**N-Lactoylleucine**

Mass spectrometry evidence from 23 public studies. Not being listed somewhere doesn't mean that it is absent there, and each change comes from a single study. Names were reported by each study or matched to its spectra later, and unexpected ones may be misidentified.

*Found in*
liver (Mus musculus); 3 studies
blood plasma (Homo sapiens); 2 studies
blood serum (Rattus norvegicus); 2 studies
blood serum (Sus scrofa); 2 studies
blood plasma (Capra hircus); 1 study
blood serum (Homo sapiens); 1 study
saliva (Homo sapiens); 1 study
colostrum (Homo sapiens); 1 study
colon (Homo sapiens); 1 study
tear fluid (Homo sapiens); 1 study
corneal epithelial cells (Homo sapiens); 1 study
corneal epithelial cells (Homo sapiens with Panax notoginseng); 1 study
gastrocnemius muscle (Mus musculus); 1 study
colon (Mus musculus); 1 study
blood plasma (Mus musculus); 1 study
blood serum (Mus musculus); 1 study
colon contents (Mus musculus); 1 study
brain (Mus musculus); 1 study
cecal contents (Rattus norvegicus); 1 study

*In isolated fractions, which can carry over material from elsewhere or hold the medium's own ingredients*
Ect1/E6E7 cells, culture medium (Homo sapiens); 1 study
Ect1/E6E7 cells, culture medium (Homo sapiens with Gardnerella vaginalis); 1 study
Ect1/E6E7 cells, culture medium (Homo sapiens with Lactobacillus crispatus); 1 study
End1/E6E7 cells, culture medium (Homo sapiens); 1 study
End1/E6E7 cells, culture medium (Homo sapiens with Gardnerella vaginalis); 1 study
End1/E6E7 cells, culture medium (Homo sapiens with Lactobacillus crispatus); 1 study
VK2/E6E7 cells, culture medium (Homo sapiens); 1 study
VK2/E6E7 cells, culture medium (Homo sapiens with Gardnerella vaginalis); 1 study
VK2/E6E7 cells, culture medium (Homo sapiens with Lactobacillus crispatus); 1 study
cultured cells, culture medium (Lactobacillus crispatus); 1 study

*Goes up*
live G. vaginalis (24 h) vs untreated [culture supernatant of human Ect1/E6E7 ectocervical epithelial cells]: 3.5x (n=3)
live G. vaginalis (24 h) vs untreated [culture supernatant of human End1/E6E7 endocervical epithelial cells]: 3.6x (n=3)
antibiotic treatment vs untreated [feces of female C57BL/6J mice]: quantified only in antibiotics (n=8)
live G. vaginalis vs untreated [culture supernatant of human THP-1 monocytic cells]: 4.9x (n=3)
live G. vaginalis (24 h) vs untreated [culture supernatant of human VK2/E6E7 vaginal epithelial cells]: 3.2x (n=3)

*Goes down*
modified 30% inulin fiber diet vs regular diet [liver of young male C57BL/6J mice]: 1.6x (n=5)